## Urinary metabolites in rats after 9 weeks of cigarette smoke exposure versus unexposed controls, HILIC positive ion mode

Sprague-Dawley rats were exposed daily for 45 minutes to the smoke of 15 cigarettes for 9 weeks, the longest period in a time course modelling the development of chronic obstructive pulmonary disease. Their urine was compared with that of unexposed rats at the same time point. Polar metabolites were profiled by untargeted hydrophilic-interaction LC-MS in positive ion mode.

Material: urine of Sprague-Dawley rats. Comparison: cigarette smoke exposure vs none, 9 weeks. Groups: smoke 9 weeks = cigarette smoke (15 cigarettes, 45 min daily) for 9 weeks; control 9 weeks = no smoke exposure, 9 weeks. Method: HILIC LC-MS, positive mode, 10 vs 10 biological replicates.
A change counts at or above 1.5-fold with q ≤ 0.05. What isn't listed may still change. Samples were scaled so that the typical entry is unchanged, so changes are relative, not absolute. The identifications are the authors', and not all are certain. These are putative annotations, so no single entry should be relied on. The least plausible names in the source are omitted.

Of 92 compounds tested, 10 were higher and 4 lower in “smoke 9 weeks” than in “control 9 weeks”.

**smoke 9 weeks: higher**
- Hydroxycotinine — 48-fold
- Nornicotine — 29-fold
- Cotinine — 17-fold
- Nicotine — 3.6-fold
- Succinyladenosine — 2.2-fold
- Guanine — 2.2-fold
- Riboflavin — 2.2-fold
- Pyroglutamic acid — 1.7-fold
- Trimethylamine N-oxide — 1.7-fold
- N-Acetylneuraminic acid — 1.6-fold

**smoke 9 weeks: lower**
- Nicotinamide — 2.5-fold
- Cytidine — 2-fold
- Pyridoxine — 2-fold
- 2-Aminobutyric acid — 1.6-fold

Nicotine itself and its metabolites hydroxycotinine, nornicotine and cotinine rise strongly, the metabolites far more than nicotine. Smaller rises in trimethylamine N-oxide, riboflavin, guanine and succinyladenosine accompany falls in nicotinamide, pyridoxine and cytidine.